# Metabolites detected in mouse colon tissue by positive-mode reverse-phase LC-MS

Colon tissue was sampled from healthy mice, from mice with colitis induced by dextran sulfate sodium (DSS), and from DSS-treated mice given oral extracellular vesicles from Lactobacillus paracasei, a probiotic lactic acid bacterium. The tissue was rinsed free of gut contents and then extracted in cold methanol/water. This page lists the compounds named in positive ion mode across all the groups together.

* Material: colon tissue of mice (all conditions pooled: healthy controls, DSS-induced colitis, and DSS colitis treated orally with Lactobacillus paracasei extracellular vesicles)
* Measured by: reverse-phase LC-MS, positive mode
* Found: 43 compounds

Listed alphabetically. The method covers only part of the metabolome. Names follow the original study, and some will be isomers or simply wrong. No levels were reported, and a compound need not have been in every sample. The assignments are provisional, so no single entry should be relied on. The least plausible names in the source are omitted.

* 4-Guanidinobutanoic acid
* Ala-Pro
* Alanine
* Arachidonic acid
* Arginine
* Asparagine
* Aspartic acid
* CAR 18:0
* CAR 8:0
* Carnitine
* CDP-choline
* Cer 18:1;O2/16:0
* CMP
* Cytidine
* Cytosine
* Ergothioneine
* Fructose 6-phosphate
* Glutamic acid
* Glutathione
* Glycerol 3-phosphate
* Glycine
* HexCer 18:1;O2/16:0
* Histidine
* Hypotaurine
* Kynurenine
* Leucine
* LPC 22:6
* LPI 20:4
* Lysine
* Ornithine
* PC 16:0_16:0
* PC 18:0_22:6
* PC 38:6
* PC O-18:1_20:4
* PC O-18:1_22:6
* PE 16:0_22:6
* PE O-18:1_22:6
* PE P-16:0/22:6
* Phenylalanine
* Phosphoethanolamine
* Proline
* SM 18:1;O2/24:1
* Valine

The list covers amino acids, including arginine and ornithine, the substrate and a downstream product of arginine metabolism, along with acylcarnitines, glutathione, and phosphatidylcholines and sphingolipids typical of cell membranes. Ergothioneine cannot be made by mammals and is taken up from the diet.